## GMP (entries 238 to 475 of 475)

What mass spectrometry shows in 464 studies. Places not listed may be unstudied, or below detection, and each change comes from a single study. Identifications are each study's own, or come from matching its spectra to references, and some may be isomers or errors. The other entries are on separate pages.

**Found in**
Panc 10.05 cells (Homo sapiens)  1 study
ISE6 cells (Ixodes scapularis)  1 study
ISE6 cells (Ixodes scapularis with Anaplasma phagocytophilum)  1 study
ISE6 cells (Ixodes scapularis with Borrelia burgdorferi)  1 study
ISE6 cells (Ixodes scapularis with Rickettsia buchneri)  1 study
mycelium (Kitasatospora aureofaciens)  1 study
promastigotes (Leishmania donovani)  1 study
bud (Lycium barbarum)  1 study
anterior insular cortex (Macaca fascicularis)  1 study
parietal cortex (Macaca fascicularis)  1 study
primary visual cortex (Macaca fascicularis)  1 study
seed (Medicago truncatula)  1 study
cultured cells (Mesotaenium endlicherianum)  1 study
cultured cells (Microcystis aeruginosa)  1 study
glioblastoma (Mus musculus)  1 study
duodenal contents (Mus musculus)  1 study
jejunal contents (Mus musculus)  1 study
ileal contents (Mus musculus)  1 study
colon contents (Mus musculus)  1 study
enthesis interstitial fluid (Mus musculus)  1 study
blood (Mus musculus)  1 study
B16 cells (Mus musculus)  1 study
C2C12 cells (Mus musculus)  1 study
femur (Mus musculus)  1 study
heart left ventricle (Mus musculus)  1 study
group 2 innate lymphoid cells (Mus musculus)  1 study
hepatocellular carcinoma (Mus musculus)  1 study
mammary tumor (Mus musculus)  1 study
medial prefrontal cortex (Mus musculus)  1 study
BV-2 cells (Mus musculus)  1 study
frontal lobe (Mus musculus)  1 study
feces (Mus musculus with Limosilactobacillus fermentum)  1 study
4T1 tumor (Mus musculus)  1 study
KPC cells (Mus musculus)  1 study
MSIE cells (Mus musculus)  1 study
intestine (Mus musculus)  1 study
colorectal tumor (Mus musculus)  1 study
subcutaneous adipose tissue (Mus musculus)  1 study
J2 macrophages (Mus musculus)  1 study
J2 macrophages (Mus musculus with Cowpox virus)  1 study
intestinal contents (Mus musculus)  1 study
intestinal contents (Mus musculus with Escherichia coli)  1 study
heart ventricle (Mus musculus)  1 study
lens (Mus musculus)  1 study
epididymal white adipose tissue (Mus musculus)  1 study
visceral white adipose tissue (Mus musculus)  1 study
CD8-positive T cells (Mus musculus)  1 study
embryonic stem cells (Mus musculus)  1 study
prostate (Mus musculus)  1 study
fetal serum (Mus musculus)  1 study
B cells (Mus musculus)  1 study
entorhinal cortex (Mus musculus)  1 study
primary visual cortex (Mus musculus)  1 study
embryonic fibroblasts (Mus musculus)  1 study
renal cortex (Mus musculus)  1 study
renal medulla (Mus musculus)  1 study
macrophages (Mus musculus)  1 study
striatum (Mus musculus)  1 study
bone marrow stromal cells (Mus musculus)  1 study
bone marrow monocytes (Mus musculus)  1 study
leaf (Nicotiana tabacum with Bacillus velezensis)  1 study
cultured cells (Nostoc sp.)  1 study
longissimus dorsi muscle (Oryctolagus cuniculus)  1 study
abdominal aorta (Oryctolagus cuniculus)  1 study
leaf sheath (Oryza sativa)  1 study
rumen fluid (Ovis aries)  1 study
milk (Ovis aries)  1 study
rhizome (Paris fargesii)  1 study
rhizome (Paris forrestii)  1 study
rhizome (Paris polyphylla)  1 study
rhizome (Paris polyphylla var. yunnanensis)  1 study
cultured cells (Pasteurella multocida)  1 study
gill (Penaeus vannamei)  1 study
mycelium (Penicillium italicum)  1 study
hemolymph (Plagiodera versicolora)  1 study
fruiting body (Pleurotus geesteranus)  1 study
cultured cells (Prochlorococcus marinus)  1 study
cultured cells (Proteus mirabilis)  1 study
cultured cells (Pseudomonas aeruginosa)  1 study
cultured cells (Pseudomonas protegens)  1 study
cultured cells (Pseudomonas umsongensis)  1 study
brain (Rattus norvegicus)  1 study
colon (Rattus norvegicus)  1 study
kidney (Rattus norvegicus)  1 study
myocardium (Rattus norvegicus)  1 study
INS-1 cells (Rattus norvegicus)  1 study
CTX TNA2 cells (Rattus norvegicus)  1 study
NRK-49F cells (Rattus norvegicus)  1 study
gill (Scapharca subcrenata)  1 study
shoot (Secale cereale)  1 study
intestine (Seriola dumerili)  1 study
midgut (Sesamia inferens)  1 study
liver (Silurus meridionalis)  1 study
leaf (Solanum habrochaites)  1 study
glandular trichome (Solanum habrochaites)  1 study
fruit (Solanum lycopersicum)  1 study
leaf (Solanum lycopersicum)  1 study
glandular trichome (Solanum lycopersicum)  1 study
leaf (Solanum tuberosum with Phytophthora infestans)  1 study
seed (Sorghum bicolor)  1 study
cultured cells (Streptococcus pneumoniae)  1 study
cultured cells (Streptococcus pyogenes)  1 study
cultured cells (Streptomyces virginiae)  1 study
feces (Sus scrofa)  1 study
Sertoli cells (Sus scrofa)  1 study
cervix (Sus scrofa)  1 study
jejunum (Sus scrofa)  1 study
sausage (Sus scrofa)  1 study
longissimus dorsi muscle (Sus scrofa)  1 study
milk (Sus scrofa)  1 study
cultured cells (Synechococcus sp.)  1 study
pupa (Telenomus remus)  1 study
larva (Thitarodes xiaojinensis with Ophiocordyceps sinensis)  1 study
feces (Trachemys scripta elegans)  1 study
fruiting body (Tremella fuciformis)  1 study
leaf (Triticum aestivum)  1 study
leaf (Zea mays)  1 study
pasture forage (microbial community)  1 study
cultured cells (microbial community)  1 study
enrichment culture (microbial community)  1 study
compost (microbial community with Agaricus bisporus)  1 study
rhizosphere (microbial community with Nicotiana tabacum)  1 study
supragingival dental plaque (microbial community with Homo sapiens)  1 study
stinky tofu brine (microbial community with Glycine max)  1 study
lake water (microbial community)  1 study
hindgut (microbial community with Bombus terrestris)  1 study

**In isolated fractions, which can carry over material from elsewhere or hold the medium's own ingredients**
cultured cells, culture medium (Saccharomyces cerevisiae)  2 studies
cultured cells, culture medium (Akkermansia muciniphila)  1 study
cultured cells, extracellular vesicles (Alicyclobacillus acidoterrestris)  1 study
cell suspension culture, soluble fraction (Arabidopsis thaliana)  1 study
cultured cells, culture medium (Aspergillus fumigatus)  1 study
cultured cells, extracellular vesicles (Bacillus subtilis)  1 study
cultured cells, culture medium (Bacillus subtilis)  1 study
root apoplastic fluid, culture medium (Brassica rapa with Pseudomonas sp.)  1 study
duodenum, mucus (Camelus bactrianus)  1 study
jejunum, mucus (Camelus bactrianus)  1 study
ileum, mucus (Camelus bactrianus)  1 study
flower, culture medium (Dendrobium officinale)  1 study
cultured cells, culture medium (Enterococcus faecium)  1 study
culture medium (Escherichia coli)  1 study
cell lysate, cell extract (Escherichia coli)  1 study
cultured cells, culture medium (Gordonia sp. HAEJ-1)  1 study
Ect1/E6E7 cells, culture medium (Homo sapiens with Gardnerella vaginalis)  1 study
End1/E6E7 cells, culture medium (Homo sapiens with Gardnerella vaginalis)  1 study
VK2/E6E7 cells, culture medium (Homo sapiens with Gardnerella vaginalis)  1 study
red blood cells, erythrocytes (Homo sapiens)  1 study
cultured cells, culture medium (Lacticaseibacillus rhamnosus)  1 study
cultured cells, culture medium (Leucobacter sp. HA-1 with Gordonia sp. HAEJ-1)  1 study
cultured cells, culture medium (Limosilactobacillus fermentum)  1 study
proximal colon, mucus (Mus musculus)  1 study
mid colon, mucus (Mus musculus)  1 study
distal colon, mucus (Mus musculus)  1 study
cultured cells, culture medium (Pseudarthrobacter oxydans)  1 study
cultured cells, culture medium (Saccharomyces cerevisiae with Weissella confusa)  1 study
cultured cells, culture medium (Streptomyces sp. HU2014)  1 study
cultured cells, culture medium (Weissella confusa)  1 study
synthetic bacterial community culture, culture medium (microbial community)  1 study

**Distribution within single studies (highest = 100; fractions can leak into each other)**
Capsicum annuum: calyx 100, fruit stalk 58, pericarp 14, placenta 12, down to seed 9

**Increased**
M-CSF vs GM-CSF differentiation (7 days), in bone marrow-derived macrophages of C57BL/6J mice: 2.7-fold (n=6)
200 µM resveratrol (4 h) vs untreated, in myotubes differentiated in culture from mouse C2C12 myoblasts: 3.8-fold (n=3)
Envigo (hyperparasitemia-susceptible) vs Jackson (resistant) vendor mice, in cecal content of 7-week-old female C57BL/6 mice: 2-fold (n=6)
ssrA (tmRNA) deletion vs wild type, in Aeromonas veronii C4 cells: 2.1-fold (n=6)
acid stress at pH 2.5 vs control at pH 4.0, in exosomes (extracellular vesicles) isolated from cultures of Alicyclobacillus acidoterrestris DSM 3922: 2-fold (n=4)
ASN2 deletion vs wild type, in Candida glabrata cells cultured in DMEM for 3 h: 8.3-fold (n=6)
pooled human serum vs RPMI 1640 medium, in cells of Streptococcus pyogenes strain PS003 (M77): 1.6-fold (n=6)
ATP16 deletion vs wild type, in Candida albicans SC5314-derived cells grown in YNB + 2% glucose for 12 h: 1.7-fold (n=6)
ATP16 deletion vs ATP16-complemented strain, in Candida albicans SC5314-derived cells grown in YNB + 2% glucose for 12 h: 2.1-fold (n=6)
42 °C vs 37 °C, both on glucose, in Escherichia coli K-12 cells grown in shake flasks: 2.2-fold (n=3)
stationary phase (1 d) vs exponential phase, on glucose, in Escherichia coli K-12 cells grown in shake flasks: 25-fold (n=3)
stationary phase (3 d) vs exponential phase, on glucose, in Escherichia coli K-12 cells grown in shake flasks: 230-fold (n=3)
3 h UV-B vs control light, at 5 h, in Mesotaenium endlicherianum SAG 12.97 cells grown on solid medium: 1.7-fold (n=3)
algU mutant vs wild type, both under 400 mM NaCl hyperosmotic stress, in Pseudomonas protegens cells grown in NB medium with 400 mM NaCl to early log phase: 2.8-fold (n=6)
50 vs 30 days after pollination, in embryos of developing Juglans mandshurica fruit: 7.1-fold (n=3)
70 vs 30 days after pollination, in embryos of developing Juglans mandshurica fruit: 3.5-fold (n=3)
22-24 h vs 4-6 h after laying, dsGFP control embryos, in embryos laid by blood-fed Anopheles gambiae females: 7.6-fold (n=3)
36-38 h vs 4-6 h after laying, dsGFP control embryos, in embryos laid by blood-fed Anopheles gambiae females: 6.9-fold (n=3)
OGDH CRISPRi knockdown (doxycycline 4 days) vs uninduced, in primed human embryonic stem cells carrying doxycycline-inducible CRISPRi against OGDH: 2.7-fold (n=6)
fumin mutant vs iso31 control, in heads of mixed-sex adult Drosophila melanogaster on the iso31 background: 2.4-fold (n=5)
IDH1 overexpression vs empty vector, in human nasopharyngeal carcinoma HONE-1 cells: 2.4-fold (n=6)
cowpox virus infection (MOI 0.5, 24 h) vs uninfected, in immortalized mouse J2 macrophages: 1.6-fold (n=6)
noon (12:00) vs night (2:00) sampling, in phytoplankton from Lake Taihu surface water collected with a 20 µm net: 1.8-fold (n=4)
P. syringae infection 12 h vs 0 h, Col-0, in rosette leaves of four-week-old Arabidopsis thaliana plants: 1.6-fold (n=6)
calcium and magnesium deficiency vs complete Hoagland's solution, in leaves (7th leaf, midrib removed, at flower budding) of cigar tobacco Nicotiana tabacum cultivar Haiyan 101: 1.7-fold (n=6)
P. infestans 96 hpi vs before inoculation, resistant cultivar Ziyun No.1, in leaves of potato (Solanum tuberosum) plantlets: 1.6-fold (n=6)
high altitude (4250 m) vs low altitude (2960 m) population, in liver of adult male wild toad-headed lizards (Phrynocephalus vlangalii): 2-fold (n=10)
4 months old vs 2 months old, in ovaries of female Jining Gray goats: 2.5-fold (n=5)
saline-alkali pasture vs non-saline pasture, in natural mixed forage grasses from Qinghai alpine pasture: 3.2-fold (n=6)
KMT9α siRNA knockdown vs control siRNA (72 h), in human PC-3M prostate cancer cells: 3.7-fold (n=6)
storage at 20 °C for 4 days vs day 0, in preservative-free low-temperature pork sausage in natural porcine casing: 2.4-fold (n=6)
storage at 20 °C for 6 days vs day 0, in preservative-free low-temperature pork sausage in natural porcine casing: 2.8-fold (n=6)
Lactobacillus crispatus transwell co-culture (48 h) vs no bacteria, in human SiHa cervical cancer cells: 1.6-fold (n=8)
acute wound edge day 1 vs unwounded skin, in skin biopsies from the lower leg of older human adults: 2.9-fold (n=13)
acute wound edge day 7 vs unwounded skin, in skin biopsies from the lower leg of older human adults: 3.4-fold (n=13)
chronic venous ulcer edge vs unwounded skin, in skin biopsies from the lower leg of older human adults: 9.2-fold (n=9)
NAMPT inhibitor FK866 (48 h) vs untreated, in human small cell lung cancer cell lines (87-5, NCI-H209, Lu-139, MS-1): 2.7-fold (n=4)

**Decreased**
DFMO vs untreated, in mouse B16 melanoma cells: 3.3-fold (n=7)
high-fat diet vs standard diet, NQO1 transgenic, in blood serum of adult male C57BL/6J mice: 4-fold (n=5)
middle cerebral artery occlusion stroke vs sham surgery, in brain of rats: 12-fold (n=6)
lethal-dose etomidate vs control, in brain tissue (cerebellum and olfactory bulbs removed) of mice: 1.7-fold (n=5)
low florfenicol vs none, both with PLA microplastics, in Auxenochlorella pyrenoidosa cells from 60-day co-cultures with lake-water bacteria: 6.6-fold (n=3)
broth after Fusobacterium mortiferum growth vs uninoculated broth, in brain heart infusion broth culture medium of Fusobacterium mortiferum ATCC 25557: 3.3-fold (n=4)
Leucobacter sp. HA-1 grown vs uninoculated, in medium with Bacillus sp. HC-1 lysate, in culture supernatant of 1/10 LB medium supplemented with Bacillus sp. HC-1 cell-lysate supernatant: 2.8-fold (n=3)
1 mM L-asparagine vs unsupplemented, both ASN2 deletion, in Candida glabrata cells cultured in DMEM for 3 h: 4.1-fold (n=6)
confrontation culture with fungal pathogen vs KH13 grown alone, in mycelium of Streptomyces strain KH13 (Streptomyces virginiae) scraped from CPDA plates: 1.8-fold (n=3)
Sphingomonas paucimobilis-conditioned vs uninoculated LB medium, in LB broth culture supernatant for Sphingomonas paucimobilis: quantified only in LB medium control (n=3)
zinc stress vs untreated, in Streptococcus pneumoniae D39 cells grown in chemically defined medium: 2-fold (n=6)
30 min nitrogen starvation vs before starvation, in wild-type Schizosaccharomyces pombe 972 h- cells grown in EMM2 medium: 1.8-fold (n=3)
3 h UV-B vs control light, at 4 h, in Mesotaenium endlicherianum SAG 12.97 cells grown on solid medium: 1.6-fold (n=3)
definitive endoderm vs pluripotent stem cells, wild type, in definitive endoderm cells differentiated from human pluripotent stem cells vs human pluripotent stem cells: 2.5-fold (n=8)
maternal AgTL2 knockdown vs dsGFP control, embryos at 36-38 h after laying, in embryos laid by blood-fed Anopheles gambiae females: 2.5-fold (n=3)
antibiotic treatment vs untreated, in feces of female C57BL/6J mice: quantified only in control (n=8)
myocardial ischemia-reperfusion (infarct border zone) vs sham, in left ventricular myocardium of male C57BL/6J mice: 13-fold (n=8)
3-bromopyruvate (2 h) vs water vehicle, in human Hep-G2 hepatoblastoma cells: 1.8-fold (n=4)
unilateral ischemia-reperfusion vs sham surgery (day 10), in kidney of adult male C57BL/6 mice: 6.5-fold (n=4)
heat stress (39 °C, 10 h/day, 7 days) vs normal temperature, both with saline gavage, in liver of 8-week-old Kunming mice: 1.8-fold (n=3)
embryonic day 19.5 vs 15.5, in liver of mouse embryos in late gestation: 1.8-fold (n=6)
tetracycline vs saline, in liver of male ICR mice: 1.5-fold (n=7)
high-fat diet vs control diet (17 weeks), Klb floxed mice, in liver of mice: 13-fold (n=6)
mild to moderate hepatic steatosis vs healthy liver, in liver of 90-week-old Rhode Island Red hens: 2.6-fold (n=7)
severe hepatic steatosis vs healthy liver, in liver of 90-week-old Rhode Island Red hens: 3.2-fold (n=7)
LPS-induced acute lung injury vs PBS, in lung tissue of mice: 2.8-fold (n=10)
LPS (100 ng/ml, 24 h) vs untreated, in polar metabolite extracts of mouse RAW 264.7 macrophage cells: 2.2-fold (n=3)
heat 45 °C for 5 h vs unstressed control, in whole 11-day-old Arabidopsis thaliana Col-0 seedlings grown on agar plates: 2.2-fold (n=3)
primed heat (38 °C then 45 °C) vs unstressed control, in whole 11-day-old Arabidopsis thaliana Col-0 seedlings grown on agar plates: 19-fold (n=3)
heat 45 °C 5 h with vs without 38 °C priming, in whole 11-day-old Arabidopsis thaliana Col-0 seedlings grown on agar plates: 8.5-fold (n=3)
water deficit (2 h air desiccation) vs unstressed control, in whole 11-day-old Arabidopsis thaliana Col-0 seedlings grown on agar plates: 2.9-fold (n=3)
2-day recovery after heat vs unstressed control, in whole 11-day-old Arabidopsis thaliana Col-0 seedlings grown on agar plates: 3.8-fold (n=3)
15 days vs 0 days of fermentation, in Changsha stinky tofu fermentation brine: 5.1-fold (n=6)
30 days vs 0 days of fermentation, in Changsha stinky tofu fermentation brine: 6-fold (n=6)
45 days vs 0 days of fermentation, in Changsha stinky tofu fermentation brine: 4.2-fold (n=6)
60 days vs 0 days of fermentation, in Changsha stinky tofu fermentation brine: 3.8-fold (n=6)

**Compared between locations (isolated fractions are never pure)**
plasma vs whole blood, in Homo sapiens: 1.8-fold lower (n=4)
calyx vs pericarp, in Capsicum annuum: 6.3-fold higher (n=3)
glandular trichomes vs leaves, S. habrochaites LA1777, in Solanum habrochaites: 2.5-fold higher (n=3)
liver vs dorsal skin, both after ethanol alone, in Mus musculus: 58-fold higher (n=3)
red blood cell fraction vs plasma, in Homo sapiens: 3.3-fold higher (n=4)
renal medulla vs renal cortex, wild type, in Mus musculus: 3.8-fold higher (n=11)
seed vs pericarp, in Capsicum annuum: 1.7-fold lower (n=3)